**Metabolites in untreated Akkermansia muciniphila BHI culture supernatant (LC-MS, positive ion mode)**

This sample is the cell-free supernatant of Akkermansia muciniphila ATCC BAA-835, a mucin-degrading gut anaerobe, grown in brain heart infusion (BHI) medium. BHI is a rich broth of animal tissue infusions and peptones. The profile therefore mixes unused medium constituents with bacterial products. The cultures are the untreated controls of a study on hydrogen peroxide stress and carbon dot treatment.

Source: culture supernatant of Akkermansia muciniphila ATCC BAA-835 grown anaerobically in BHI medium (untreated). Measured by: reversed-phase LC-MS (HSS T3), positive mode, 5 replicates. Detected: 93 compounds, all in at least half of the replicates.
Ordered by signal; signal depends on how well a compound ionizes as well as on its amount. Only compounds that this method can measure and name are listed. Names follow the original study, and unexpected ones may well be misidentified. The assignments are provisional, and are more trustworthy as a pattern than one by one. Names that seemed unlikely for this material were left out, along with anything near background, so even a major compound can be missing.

* Carnitine
* NAD+
* Valine
* Pro-Ile
* Pantothenic acid
* AMP
* Asp-Ile
* Val-Pro
* Leucine
* 3'-AMP
* Ile-Asp
* Glutamic acid
* Proline
* Uridine
* Isoleucine
* Ornithine
* Pyroglutamic acid
* dAMP
* CMP
* Asp-Phe
* Phe-Asp
* Asp-Glu
* GMP
* Asp-Leu
* Nicotinic acid mononucleotide
* Thymine
* Ala-Ala
* Pro-Ala
* UMP
* Pro-Gln
* Biotin
* Aspartic acid
* Pipecolic acid
* Cytosine
* Ile-Leu
* Arg-Leu
* Glycerophosphocholine
* Val-Ile
* Ile-Val
* Thr-Val
* Asp-Trp
* Leu-Leu
* Ser-Leu
* Ile-Ser
* Pro-Phe
* Methionine sulfoxide
* NMN
* Asp-His
* Cyclo(Gly-Pro)
* Nicotinamide riboside
* His-Leu
* Val-Val
* Pro-Val
* Pro-Trp
* N-Acetylputrescine
* Pro-Met
* Asp-Tyr
* Phe-Leu
* Leu-Lys
* Ile-Gln
* Pyridoxal 5'-phosphate
* Ile-Phe
* Cyclo(Pro-Tyr)
* Val-Phe
* Phe-Gly
* Phe-Pro
* Glu-Val
* Ile-Lys
* Thr-Phe
* Taurine
* Phe-Val
* Phe-Ile
* Ser-Trp
* Putrescine
* Asp-Arg
* Thr-Leu
* Leu-Thr
* Ser-Lys
* Met-Pro
* Ala-Ile
* Creatine
* Ile-Met
* Cyclo(Phe-Pro)
* Spermine
* Thr-Ile
* Ile-Thr
* Leu-Arg
* Ile-Ile
* Leu-Ile
* Leu-Gln
* Val-Leu
* Ile-Trp
* Histidine

Carnitine, NAD+ and valine rank highest. Many dipeptides are also present, as expected in a peptone-rich medium. Identities are putative annotations, and dipeptide sequence order, such as Asp-Phe versus Phe-Asp, cannot be told apart by mass.